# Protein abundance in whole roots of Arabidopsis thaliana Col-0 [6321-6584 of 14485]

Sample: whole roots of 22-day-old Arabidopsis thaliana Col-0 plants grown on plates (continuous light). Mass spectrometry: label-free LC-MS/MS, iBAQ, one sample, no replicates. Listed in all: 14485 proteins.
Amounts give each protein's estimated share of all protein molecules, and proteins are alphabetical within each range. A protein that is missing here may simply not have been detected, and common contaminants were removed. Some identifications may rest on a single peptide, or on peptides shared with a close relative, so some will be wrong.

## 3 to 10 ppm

| symbol | name |
| --- | --- |
| ABCB15 | ABC transporter B family member 15 |
| ABCG2 | ABC transporter G family member 2 |
| ABCI17 | ABC transporter I family member 17 |
| ACBP3 | Acyl-CoA-binding domain-containing protein 3 |
| ACD22.3 | Alpha-crystallin domain-containing protein 22.3 |
| AGD3 | ADP-ribosylation factor GTPase-activating protein AGD3 |
| AHK4 | Histidine kinase 4 |
| AHL14 | AT-hook motif nuclear-localized protein 14 |
| AIG2LD | AIG2-like protein D |
| ALG11 | GDP-Man:Man(3)GlcNAc(2)-PP-Dol alpha-1,2-mannosyltransferase |
| AMC9 | Metacaspase-9 |
| APR1 | 5'-adenylylsulfate reductase 1, chloroplastic |
| APRF1 | Protein ANTHESIS POMOTING FACTOR 1 |
| APY6 | Probable apyrase 6 |
| ARID5 | AT-rich interactive domain-containing protein 5 |
| ARPC2A | Actin-related protein 2/3 complex subunit 2A |
| ASK4 | SKP1-like protein 4 |
| At1g09290 | Uncharacterized protein At1g09290 |
| At1g09800 | tRNA pseudouridine synthase |
| At1g12650 | rRNA biogenesis protein RRP36 |
| At1g14820 | AT1G14820 protein |
| At1g15790 | F7H2.13 protein |
| At1g17130 | Splicing factor YJU2 |
| At1g17330 | HD/PDEase domain-containing protein |
| At1g19480 | HhH-GPD domain-containing protein |
| At1g23280 | Protein MAK16 homolog |
| At1g23460 | endo-polygalacturonase |
| At1g24735 | S-adenosyl-L-methionine-dependent methyltransferases superfamily protein |
| At1g27100 | (thale cress) hypothetical protein |
| At1g28150 | UPF0426 protein At1g28150, chloroplastic |
| At1g31760 | DM2 domain-containing protein |
| At1g33670 | Leucine-rich repeat (LRR) family protein |
| At1g36980 | (thale cress) hypothetical protein |
| At1g43910 | AAA-ATPase At1g43910 |
| At1g50140 | P-loop containing nucleoside triphosphate hydrolases superfamily protein |
| At1g50575 | (thale cress) hypothetical protein |
| AT1G51805 |  |
| At1g54530 | EF-hand domain-containing protein |
| At1g58110 | Basic-leucine zipper (BZIP) transcription factor family protein |
| At1g61690 | At1g61690 |
| At1g63110 | AT1G63110 protein |
| AT1G67580 |  |
| At1g71780 | WD repeat protein |
| At1g72090 | Threonylcarbamoyladenosine tRNA methylthiotransferase |
| At1g72410 | COP1-interacting protein-like protein |
| At1g73200 | SMP-LTD domain-containing protein |
| At1g74640 | Alpha/beta-Hydrolases superfamily protein |
| At2g11000 | Uncharacterized protein At2g11000 |
| At2g15320 | Leucine-rich repeat (LRR) family protein |
| At2g16860 | Pre-mRNA-splicing factor SYF2 |
| At2g18400 | Putative ribosomal protein L6 |
| At2g20050/At2g20040 | Protein phosphatase 2C and cyclic nucleotide-binding/kinase domain-containing protein |
| At2g21190 | ER lumen protein retaining receptor family protein |
| At2g26680 | Expressed protein |
| AT2G30160 |  |
| At2g30840 | Fe2OG dioxygenase domain-containing protein |
| At2g32030 | Acyl-CoA N-acyltransferases (NAT) superfamily protein |
| At2g34570 | Uncharacterized protein At2g34570 |
| At2g39500 | Transmembrane protein |
| At2g43320 | (thale cress) hypothetical protein |
| At2g43945 | Cysteine sulfinate desulfinase/cysteine desulfurase and related enzymes |
| At3g01160 | Pre-rRNA-processing ESF1-like protein |
| At3g01790 | At1g01640 |
| At3g03560 | Uncharacterized protein |
| At3g08980 | Mitochondrial inner membrane protease subunit 2 |
| At3g09470 | UNC93-like protein 3 |
| At3g12300 | BUG22 |
| At3g12760 | Defective in cullin neddylation protein |
| At3g17340 | ARM repeat superfamily protein |
| At3g19370 | (thale cress) hypothetical protein |
| At3g19870 | AP-5 complex subunit beta-like protein |
| At3g23530 | AT3g23510/MEE5_5 |
| At3g23540 | Serine aminopeptidase S33 domain-containing protein |
| At3g26440 | AT3G26440 protein |
| At3g46100 | Histidine--tRNA ligase, chloroplastic/mitochondrial |
| At3g46450 | SEC14 cytosolic factor family protein / phosphoglyceride transfer family protein |
| At3g47910 | USP domain-containing protein |
| At3g50780 | BTB/POZ domain-containing protein At3g50780 |
| At3g51620 | Uncharacterized protein At3g51620 |
| AT3G56750 |  |
| At3g58530 | F-box protein At3g58530 |
| At3g60360 | Probable U3 small nucleolar RNA-associated protein 11 |
| At4g03120 | U1 small nuclear ribonucleoprotein C |
| At4g04750 | Sugar transporter ERD6-like 14 |
| At4g06599 | Ubiquitin-like domain-containing CTD phosphatase |
| At4g11160 | Translation initiation factor IF-2, mitochondrial |
| At4g11270 | Uncharacterized protein At4g11270 |
| At4g14100 | Uncharacterized protein At4g14100 |
| At4g14145 | At4g14145 |
| At4g15120 | VQ domain-containing protein |
| At4g15380 | Uncharacterized protein |
| At4g15955 | Alpha/beta-Hydrolases superfamily protein |
| At4g18400 | At4g18400 |
| At4g20720 | GD3B |
| AT4G20760 |  |
| At4g21520 | Uncharacterized protein |
| At4g23760 | CHCH domain-containing protein |
| At4g25180 | At4g25180 |
| At4g25300 | SRG1-like protein |
| At4g25610 | C2H2-type domain-containing protein |
| At4g26480 | KH domain-containing protein At4g26480 |
| At4g31170 | non-specific serine/threonine protein kinase |
| At4g31860 | Probable protein phosphatase 2C 60 |
| At4g38150 | Pentatricopeptide repeat-containing protein At4g38150 |
| At4g38550 | Phospholipase-like protein (PEARLI 4) family protein |
| At5g05570 | V-SNARE coiled-coil homology domain-containing protein |
| At5g10020 | Probable inactive receptor kinase At5g10020 |
| At5g10290 | Probable LRR receptor-like serine/threonine-protein kinase At5g10290 |
| At5g11910 | Alpha/beta-Hydrolases superfamily protein |
| At5g16930 | AAA+ ATPase domain-containing protein |
| At5g18630 | Alpha/beta-Hydrolases superfamily protein |
| At5g19950 | Tudor domain protein (DUF1767) |
| At5g21950 | Alpha/beta-Hydrolases superfamily protein |
| AT5G23760 |  |
| AT5G41020 |  |
| At5g44480 | Putative UDP-arabinose 4-epimerase 4 |
| At5g44600 | S-adenosyl-L-methionine-dependent methyltransferases superfamily protein |
| At5g44860 | (thale cress) hypothetical protein |
| At5g45170 | Haloacid dehalogenase-like hydrolase (HAD) superfamily protein |
| At5g47310 | (thale cress) hypothetical protein |
| At5g52370 | 28S ribosomal S34 protein |
| At5g52410 | Oxidoreductase/transition metal ion-binding protein |
| AT5G54100 |  |
| At5g57480 | AAA-ATPase At5g57480 |
| At5g58730 | Inositol 3-kinase |
| At5g60840 | Uncharacterized protein |
| At5g63000 | Complex I assembly factor TIMMDC1, mitochondrial |
| At5g65205 | AT5g10050/T31P16_40 |
| At5g66230 | Chalcone-flavonone isomerase family protein |
| At5g67290 | Uncharacterized protein At5g67290 |
| ATMAP4K |  |
| B3GALT14 | Probable beta-1,3-galactosyltransferase 14 |
| BGLU31 | Beta-glucosidase 31 |
| BHLH123 | Transcription factor bHLH123 |
| BRM | ATP-dependent helicase BRM |
| BZIP29 | bZIP transcription factor 29 |
| CAMTA6 | Calmodulin-binding transcription activator 6 |
| CCC1 | Cation-chloride cotransporter 1 |
| CDS2 | Phosphatidate cytidylyltransferase 2 |
| CENH3 | Histone H3-like centromeric protein CENH3 |
| CIP7 | COP1-interacting protein 7 |
| CNX2 | GTP 3',8-cyclase, mitochondrial |
| COIL | Coilin |
| CPK28 | Calcium-dependent protein kinase 28 |
| CPK4 | Calcium-dependent protein kinase 4 |
| CPL2 | RNA polymerase II C-terminal domain phosphatase-like 2 |
| CUTA | Protein CutA, chloroplastic |
| CYP705A22 | Cytochrome P450 705A22 |
| CYP705A25 |  |
| CYP82G1 | Dimethylnonatriene synthase |
| DBR4 | Double-stranded RNA-binding protein 4 |
| DELTA-ADR | AP-3 complex subunit delta |
| DIM1A | Ribosomal RNA small subunit methyltransferase |
| DTX54 | Protein DETOXIFICATION 54 |
| EHD2 | EH domain-containing protein 2 |
| ENT6 | Equilibrative nucleotide transporter 6 |
| EOL1 | Protein ENHANCER OF LHP1 1 |
| ESP4 |  |
| EXL1 | Protein EXORDIUM-like 1 |
| FK | Delta(14)-sterol reductase |
| FKBP16-4 | Peptidyl-prolyl cis-trans isomerase FKBP16-4, chloroplastic |
| FLZ6 | FCS-Like Zinc finger 6 |
| FPGS2 | Folylpolyglutamate synthase |
| GC2 | Golgin candidate 2 |
| GTL1 | Trihelix transcription factor GTL1 |
| HCS1 | Biotin--protein ligase 1, chloroplastic |
| HHO2 | Transcription factor HHO2 |
| HOS1 | E3 ubiquitin-protein ligase HOS1 |
| HPGT2 | Hydroxyproline O-galactosyltransferase HPGT2 |
| HSFB2B | Heat stress transcription factor B-2b |
| HSR4 | Protein HYPER-SENSITIVITY-RELATED 4 |
| HST1 | Protein HASTY 1 |
| ILP1 | Transcriptional repressor ILP1 |
| INT1 | Inositol transporter 1 |
| INVD | Probable alkaline/neutral invertase D |
| JOX3 | Jasmonate-induced oxygenase 3 |
| KCS11 | 3-ketoacyl-CoA synthase 11 |
| KCS2 | 3-ketoacyl-CoA synthase 2 |
| KIN14F | Kinesin-like protein KIN-14F |
| KLCR2 | Protein KINESIN LIGHT CHAIN-RELATED 2 |
| KPHMT2 | 3-methyl-2-oxobutanoate hydroxymethyltransferase 2, mitochondrial |
| LCAT4 | Lecithin-cholesterol acyltransferase-like 4 |
| LOH1 | Ceramide synthase LOH1 |
| LOX6 | Lipoxygenase 6, chloroplastic |
| LSF1 | Phosphoglucan phosphatase LSF1, chloroplastic |
| LTPG14 | Non-specific lipid transfer protein GPI-anchored 14 |
| LYM3 | LysM domain-containing GPI-anchored protein 3 |
| MAPR4 | Membrane-associated progesterone-binding protein 4 |
| MBD6 | Methyl-CpG-binding domain-containing protein 6 |
| MIND1 | Septum site-determining protein minD homolog, chloroplastic |
| MKK6 | Mitogen-activated protein kinase kinase 6 |
| MON1 | Vacuolar fusion protein MON1 homolog |
| MPH1 | Protein MAINTENANCE OF PSII UNDER HIGH LIGHT 1 |
| MPK7 | Mitogen-activated protein kinase 7 |
| MRE11 | Double-strand break repair protein MRE11 |
| NDC80 | Kinetochore protein NDC80 homolog |
| NEK5 | Serine/threonine-protein kinase Nek5 |
| NFYB2 | Nuclear transcription factor Y subunit B-2 |
| NPF5.16 | Protein NRT1/ PTR FAMILY 5.16 |
| NPF8.1 | Protein NRT1/ PTR FAMILY 8.1 |
| NRPC2 | DNA-directed RNA polymerase III subunit 2 |
| NTMC2T6.1 | C2 domain-containing protein At1g53590 |
| NUDT23 | Nudix hydrolase 23, chloroplastic |
| OBE2 | Protein OBERON 2 |
| OFUT27 | O-fucosyltransferase 27 |
| OSB4 | Protein OSB4, chloroplastic |
| PABN3 | Polyadenylate-binding protein 3 |
| PAP9 | Probable plastid-lipid-associated protein 9, chloroplastic |
| PBL36 | Serine/threonine-protein kinase PBL36 |
| PCO4 | Plant cysteine oxidase 4 |
| PDP1 | PWWP domain-containing protein 1 |
| PER66 | Peroxidase 66 |
| PEX11D | Peroxisomal membrane protein 11D |
| PHIP1 | Phragmoplastin interacting protein 1 |
| PILS3 | Protein PIN-LIKES 3 |
| PIRL1 | Plant intracellular Ras-group-related LRR protein 1 |
| PLP3B | Thioredoxin domain-containing protein PLP3B |
| PME61 | Probable pectinesterase/pectinesterase inhibitor 61 |
| PME64 | Probable pectinesterase/pectinesterase inhibitor 64 |
| POB1 | BTB/POZ domain-containing protein POB1 |
| PPC6-1 | Probable protein phosphatase 2C 33 |
| PRA1E | PRA1 family protein E |
| PRMT6 | Probable protein arginine N-methyltransferase 6 |
| PRR1 | Pinoresinol reductase 1 |
| PYL5 | Abscisic acid receptor PYL5 |
| RBL | Protein RBL |
| RBL4 | RHOMBOID-like protein 4 |
| REC3 | Protein REDUCED CHLOROPLAST COVERAGE 3 |
| RH25 | DEAD-box ATP-dependent RNA helicase 25 |
| RH57 | DEAD-box ATP-dependent RNA helicase 57 |
| RLP4 | Receptor-like protein 4 |
| RNL | tRNA ligase 1 |
| RPL35 | Large ribosomal subunit protein bL35c |
| RPS31 | Small ribosomal subunit protein bTHXc |
| SAL4 | Probable 3'(2'),5'-bisphosphate nucleotidase 4 |
| SAT2 | Serine acetyltransferase 2 |
| SBT1.3 | Subtilisin-like protease SBT1.3 |
| SCPL4 | Serine carboxypeptidase-like 4 |
| SDH2-3 | Succinate dehydrogenase [ubiquinone] iron-sulfur subunit 3, mitochondrial |
| SDH4 | Succinate dehydrogenase subunit 4, mitochondrial |
| SDH7A | Succinate dehydrogenase subunit 7A, mitochondrial |
| SECA1 | Protein translocase subunit SECA1, chloroplastic |
| SGS3 | Protein SUPPRESSOR OF GENE SILENCING 3 |
| SIA1 | Sialyltransferase-like protein 1 |
| SMP2 | Pre-mRNA-splicing factor SLU7-B |
| TFIIB2 | Transcription initiation factor IIB-2 |
| TGD1 | Protein TRIGALACTOSYLDIACYLGLYCEROL 1, chloroplastic |
| THAL | Protein THALLO |
| THE1 | Receptor-like protein kinase THESEUS 1 |
| TKPR2 | Tetraketide alpha-pyrone reductase 2 |
| TL17 | Thylakoid lumenal 17.4 kDa protein, chloroplastic |
| UBC23 | Probable ubiquitin-conjugating enzyme E2 23 |
| UBP8 | Ubiquitin carboxyl-terminal hydrolase 8 |
| UPM1 | S-adenosyl-L-methionine-dependent uroporphyrinogen III methyltransferase, chloroplastic |
| VAMP722 | Vesicle-associated membrane protein 722 |
| VPS60-1 | Vacuolar protein sorting-associated protein 60.1 |
| VUP1 | Vascular-related unknown protein 1 |
| WAP | WPP domain-associated protein |
| WIP3 | WPP domain-interacting protein 3 |
| XI-1 | Myosin-5 |
| XRCC4 | DNA repair protein XRCC4 |
| XTH12 | Probable xyloglucan endotransglucosylase/hydrolase protein 12 |
| XTH23 | Probable xyloglucan endotransglucosylase/hydrolase protein 23 |
| XYN2 | Endo-1,4-beta-xylanase 2 |